# Metabolites of porcine IPEC-J2 intestinal epithelial cells infected with porcine rotavirus A G9P[23] (negative-mode LC-MS)

Porcine rotavirus A is a double-stranded RNA virus that infects enterocytes of the small intestine and is often found together with PEDV in piglet diarrhea. IPEC-J2 jejunal epithelial cells were infected with the G9P[23] strain RVA-HNNY at a multiplicity of infection of 1. Whole-cell extracts were profiled by untargeted reverse-phase LC-MS in negative ion mode.

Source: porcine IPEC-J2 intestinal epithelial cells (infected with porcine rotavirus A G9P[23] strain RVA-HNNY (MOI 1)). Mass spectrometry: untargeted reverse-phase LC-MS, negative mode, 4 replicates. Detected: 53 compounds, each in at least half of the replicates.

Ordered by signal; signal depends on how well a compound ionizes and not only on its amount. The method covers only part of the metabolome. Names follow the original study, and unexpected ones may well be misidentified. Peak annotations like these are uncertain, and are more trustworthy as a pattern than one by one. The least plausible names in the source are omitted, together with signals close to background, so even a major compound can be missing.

| Rank | Compound |
| --- | --- |
| 1 | Glutamic acid |
| 2 | Guanine |
| 3 | Myristic acid |
| 4 | Sedoheptulose 7-phosphate |
| 5 | UDP-N-acetylglucosamine |
| 6 | Pyrophosphate |
| 7 | Tyrosine |
| 8 | Deoxyguanosine |
| 9 | UMP |
| 10 | Uridine |
| 11 | Fructose 1,6-bisphosphate |
| 12 | Histidine |
| 13 | N-Acetylneuraminic acid |
| 14 | Arachidonic acid |
| 15 | Ornithine |
| 16 | Citric acid |
| 17 | Inosine |
| 18 | Linoleic acid |
| 19 | Glycerol 1-phosphate |
| 20 | Cytidine |
| 21 | Isoleucine |
| 22 | Pseudouridine |
| 23 | Malic acid |
| 24 | Cholesterol sulfate |
| 25 | Serine |
| 26 | CMP |
| 27 | Tryptophan |
| 28 | Xanthine |
| 29 | UDP |
| 30 | ADP |
| 31 | FAD |
| 32 | PA 16:0_16:0 |
| 33 | Adenosine |
| 34 | Asp-Phe |
| 35 | CAR 4:0 |
| 36 | Riboflavin |
| 37 | 3-Hydroxybutyric acid |
| 38 | CDP |
| 39 | Deoxycytidine |
| 40 | Dihydroxyacetone phosphate |
| 41 | S-Adenosylhomocysteine |
| 42 | Asp-Glu |
| 43 | dAMP |
| 44 | NAD+ |
| 45 | UDP-glucuronic acid |
| 46 | Ala-Leu |
| 47 | Ala-Tyr |
| 48 | dTMP |
| 49 | N-Acetylaspartic acid |
| 50 | IMP |
| 51 | cAMP |
| 52 | dUMP |
| 53 | dGMP |

Glutamate, guanine and myristic acid lead the list. Sedoheptulose 7-phosphate, UDP-N-acetylglucosamine and pyrophosphate follow, alongside amino acids and nucleotides.